**Metabolites in supernatant of human gastric cancer organoids with fibroblasts and blood immune cells on chip (negative-mode LC-MS)**

In this chip model, patient-derived gastric cancer organoids were cultured together with cancer-associated fibroblasts and peripheral blood mononuclear cells, the lymphocytes and monocytes of blood, to rebuild a tumour microenvironment with an immune component. Supernatant was collected from untreated chips. Metabolites were measured by reversed-phase LC-MS in negative ion mode.

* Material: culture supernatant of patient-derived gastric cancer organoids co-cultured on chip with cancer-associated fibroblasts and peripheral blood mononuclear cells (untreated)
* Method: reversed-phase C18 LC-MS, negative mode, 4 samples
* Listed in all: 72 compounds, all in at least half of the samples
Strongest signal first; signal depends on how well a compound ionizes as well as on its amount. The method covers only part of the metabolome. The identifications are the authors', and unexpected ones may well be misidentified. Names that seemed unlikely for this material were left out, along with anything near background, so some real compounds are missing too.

| rank | metabolite |
| --- | --- |
| 1 | Succinic acid |
| 2 | Malic acid |
| 3 | Uric acid |
| 4 | Pyroglutamic acid |
| 5 | Pantothenic acid |
| 6 | Arachidonic acid |
| 7 | Glutamic acid |
| 8 | Xanthine |
| 9 | 2-Hydroxybutyric acid |
| 10 | Dihomo-gamma-linolenic acid |
| 11 | N-Acetylneuraminic acid |
| 12 | Stearic acid |
| 13 | Citric acid |
| 14 | 2-Hydroxyglutaric acid |
| 15 | Aspartic acid |
| 16 | Pseudouridine |
| 17 | 2-Oxobutanoic acid |
| 18 | 2-Hydroxyisocaproic acid |
| 19 | 3-Hydroxyisovaleric acid |
| 20 | Glutaric acid |
| 21 | Xanthosine |
| 22 | Serine |
| 23 | LPE P-16:0 |
| 24 | 2-Aminoadipic acid |
| 25 | N-Acetylalanine |
| 26 | N-Acetylasparagine |
| 27 | LPE 18:0 |
| 28 | Glucuronic acid |
| 29 | FA 20:2 |
| 30 | N-Lactoyl-phenylalanine |
| 31 | 3-Methyl-2-oxobutanoic acid |
| 32 | LPE P-18:1 |
| 33 | N-Lactoyl-methionine |
| 34 | Azelaic acid |
| 35 | Inosine |
| 36 | Phenyllactic acid |
| 37 | N-Acetylvaline |
| 38 | N-Lactoyltyrosine |
| 39 | cis-Aconitic acid |
| 40 | N-Acetyltyrosine |
| 41 | N-Acetylphenylalanine |
| 42 | N-Acetyltryptophan |
| 43 | N6-Acetyllysine |
| 44 | Fructose 6-phosphate |
| 45 | Folic acid |
| 46 | Dimethylarginine |
| 47 | gamma-Glu-Tyr |
| 48 | LPE 18:1 |
| 49 | LPE 22:4 |
| 50 | LPE 22:6 |
| 51 | 2-Methylbutyric acid |
| 52 | LPE 18:2 |
| 53 | Pentadecanoic acid |
| 54 | Glycerophosphoethanolamine |
| 55 | N-Acetylglutamic acid |
| 56 | LPE 22:5 |
| 57 | S1P |
| 58 | LPE 20:3 |
| 59 | N2,N2-Dimethylguanosine |
| 60 | N4-Acetylcytidine |
| 61 | N-Formylkynurenine |
| 62 | Capric acid |
| 63 | Pro-Gly |
| 64 | Val-Val |
| 65 | Thymidine |
| 66 | Glycerophosphoinositol |
| 67 | His-Tyr |
| 68 | Nicotinuric acid |
| 69 | Ile-Val |
| 70 | Ser-Phe |
| 71 | Val-Phe |
| 72 | Ser-Leu |

Succinic acid is the strongest signal, with malic, uric, pyroglutamic and pantothenic acid each around a tenth of the total, and glutamic acid also prominent. Three cell types share the medium, so no compound can be traced to a single source. Intensities depend on ionization as well as amount, and many entries come from the medium itself.